Title: Metabolites identified in whole adult female Anopheles gambiae mosquitoes by negative-mode HILIC LC-MS

Mated adult female Anopheles gambiae of the Kisumu strain were fed bovine serum albumin in saline, with or without the drug nitisinone, and collected whole a day later. Nitisinone blocks 4-hydroxyphenylpyruvate dioxygenase, the enzyme that converts 4-hydroxyphenylpyruvate to homogentisate during tyrosine breakdown. Blood-feeding insects depend on this pathway to handle the tyrosine released from a protein meal. These metabolite names cover treated and untreated mosquitoes together.

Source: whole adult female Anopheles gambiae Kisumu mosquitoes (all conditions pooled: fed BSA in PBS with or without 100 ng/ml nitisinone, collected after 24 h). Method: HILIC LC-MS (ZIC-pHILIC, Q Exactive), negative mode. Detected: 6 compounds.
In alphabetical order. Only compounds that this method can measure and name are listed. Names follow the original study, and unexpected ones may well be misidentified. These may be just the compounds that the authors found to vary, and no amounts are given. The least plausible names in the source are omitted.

- 2-Oxoglutaric acid
- Aconitic acid
- Citric acid
- Homogentisic acid
- Malic acid
- Succinic acid

Five of the six names are intermediates of the citric acid cycle: citrate, aconitate, 2-oxoglutarate, succinate and malate. Homogentisic acid is the direct product of the enzyme that nitisinone inhibits, and it sits on the route that degrades tyrosine to fumarate and acetoacetate. Because treated and control insects are pooled here, this list says nothing about how the drug changes any of these compounds.